Metabolites in serum of 1-day-old female Jining Grey goats (positive-ion LC-MS)

Serum was collected from the jugular vein of female Jining Grey goat kids on their first day of life. The kids were housed and fed under the same conditions as older animals in the same study. Metabolites were extracted with methanol and analysed by reverse-phase LC-MS in positive ion mode. Identifications come from spectral database matching.

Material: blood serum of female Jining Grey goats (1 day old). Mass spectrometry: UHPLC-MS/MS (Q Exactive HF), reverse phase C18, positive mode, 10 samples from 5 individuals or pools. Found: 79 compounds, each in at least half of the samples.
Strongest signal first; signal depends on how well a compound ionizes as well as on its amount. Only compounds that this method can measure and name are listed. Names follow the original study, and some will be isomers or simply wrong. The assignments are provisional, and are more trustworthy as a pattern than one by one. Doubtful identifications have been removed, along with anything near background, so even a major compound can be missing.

| rank | name |
| --- | --- |
| 1 | PC 18:1_18:1 |
| 2 | SM 34:1;O2 |
| 3 | Tryptophan |
| 4 | PC 18:1_18:2 |
| 5 | Isoleucine |
| 6 | Betaine |
| 7 | Choline |
| 8 | MG 16:0 |
| 9 | CAR 2:0 |
| 10 | PC 16:0_17:1 |
| 11 | Tyrosine |
| 12 | Carnitine |
| 13 | MG 18:1 |
| 14 | Creatine |
| 15 | Phenylalanine |
| 16 | Sphingosine |
| 17 | CAR 16:0 |
| 18 | CAR 18:1 |
| 19 | gamma-Glu-Leu |
| 20 | CAR 3:0 |
| 21 | LPC 15:0 |
| 22 | CAR 18:0 |
| 23 | Glutamine |
| 24 | CAR 6:0 |
| 25 | Docosapentaenoic acid |
| 26 | N-Acetylleucine |
| 27 | PC 17:0_18:2 |
| 28 | MG 18:0 |
| 29 | Citrulline |
| 30 | Creatinine |
| 31 | Kynurenine |
| 32 | Hypoxanthine |
| 33 | Lysine |
| 34 | Histidine |
| 35 | Inosine |
| 36 | CAR 10:0 |
| 37 | Glutamic acid |
| 38 | FA 22:5 |
| 39 | Sphinganine |
| 40 | Pipecolic acid |
| 41 | Pantothenic acid |
| 42 | Serotonin |
| 43 | LPE 16:1 |
| 44 | 7-Methylguanosine |
| 45 | Biliverdin |
| 46 | N4-Acetylcytidine |
| 47 | N2,N2-Dimethylguanosine |
| 48 | N-Acetylvaline |
| 49 | 1-Methylhistidine |
| 50 | Phenylacetylglycine |
| 51 | Cortisol |
| 52 | Methionine sulfoxide |
| 53 | Leu-Pro |
| 54 | Cys-Gly |
| 55 | Carnosine |
| 56 | Cytidine |
| 57 | Pro-Hyp |
| 58 | N6,N6,N6-Trimethyllysine |
| 59 | 5-Hydroxyindoleacetic acid |
| 60 | Ornithine |
| 61 | Threonine |
| 62 | 5'-Methylthioadenosine |
| 63 | N-Acetylornithine |
| 64 | Riboflavin |
| 65 | Cytosine |
| 66 | MG 18:2 |
| 67 | Methionine |
| 68 | N-Acetylneuraminic acid |
| 69 | 1-Methyladenosine |
| 70 | Palmitoylethanolamide |
| 71 | Nicotinuric acid |
| 72 | Homoarginine |
| 73 | LPC 18:3 |
| 74 | Indole-3-acetic acid |
| 75 | Homocitrulline |
| 76 | LPC 20:0 |
| 77 | Deoxycytidine |
| 78 | Gondoic acid |
| 79 | Stearoyl ethanolamide |

Phosphatidylcholines and a sphingomyelin give the strongest signals. Essential amino acids such as tryptophan, isoleucine and phenylalanine follow, together with choline, betaine and creatine. Free carnitine, acetylcarnitine and a series of longer acylcarnitines are prominent, reflecting fatty acid transport into mitochondria. The runs are repeat analyses of serum from five goats, not independent animals.